**Metabolites in culture exudate of a microcystin-producing Microcystis aeruginosa strain in exponential phase (LC-MS, positive mode)**

Microcystis aeruginosa is a bloom-forming freshwater cyanobacterium, and the strain FACHB-905 produces the hepatotoxin microcystin. Cultures in a modified HGZ-145 medium were sampled on day 3, in exponential growth, and the cell-free exudate obtained by centrifugation and filtration was profiled by hydrophilic interaction LC-MS in positive ion mode.

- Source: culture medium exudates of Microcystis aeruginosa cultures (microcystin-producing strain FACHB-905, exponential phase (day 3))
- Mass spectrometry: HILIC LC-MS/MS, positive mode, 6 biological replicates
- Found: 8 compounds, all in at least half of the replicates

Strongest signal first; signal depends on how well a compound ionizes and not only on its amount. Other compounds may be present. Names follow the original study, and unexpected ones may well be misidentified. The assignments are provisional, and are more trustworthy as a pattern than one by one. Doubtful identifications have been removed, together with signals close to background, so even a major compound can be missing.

- MG 16:0
- Nicotinamide
- Adenine
- Hypoxanthine
- Adenosine
- 5'-Methylthioadenosine
- PG 18:1_18:1
- Pantothenic acid

Apart from the monoacylglycerol MG 16:0, the detected compounds are mostly purine and pyridine metabolites: nicotinamide, adenine, hypoxanthine, adenosine and 5'-methylthioadenosine, the last a by-product of S-adenosylmethionine use in polyamine synthesis. Monoacylglycerols such as MG 16:0 can also arise from plasticware, so its leading position is a caveat.